# Met-Tyr

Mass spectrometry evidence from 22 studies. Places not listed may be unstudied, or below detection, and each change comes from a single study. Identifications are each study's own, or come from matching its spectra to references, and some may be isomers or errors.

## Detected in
• feces (Mus musculus) [3 studies]
• cecal contents (Gallus gallus) [2 studies]
• salivary gland (Aedes aegypti) [1 study]
• intestine (Ctenopharyngodon idella) [1 study]
• root (Cucurbita pepo) [1 study]
• intestinal contents (Cyprinus carpio) [1 study]
• intestine (Eleutheronema tetradactylum) [1 study]
• jejunal contents (Gallus gallus) [1 study]
• feces (Homo sapiens) [1 study]
• heart left ventricle (Mus musculus) [1 study]
• hepatocellular carcinoma (Mus musculus) [1 study]
• intestinal contents (Mus musculus) [1 study]
• gut contents (Mus musculus) [1 study]
• colon contents (Mus musculus) [1 study]
• longissimus dorsi muscle (Oryctolagus cuniculus) [1 study]
• leaf (Piper sarmentosum) [1 study]
• stem (Piper sarmentosum) [1 study]
• fermented vegetable (microbial community with Brassica napus with Allium chrysanthum) [1 study]

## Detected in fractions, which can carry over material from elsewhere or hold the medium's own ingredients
• cell suspension culture, soluble fraction (Arabidopsis thaliana) [1 study]
• cultured cells, culture medium (Enterococcus faecium) [1 study]
• cultured cells, culture medium (Rhizopus microsporus) [1 study]

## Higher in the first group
• DSS-induced colitis vs healthy — feces of mice — 2x (n=9)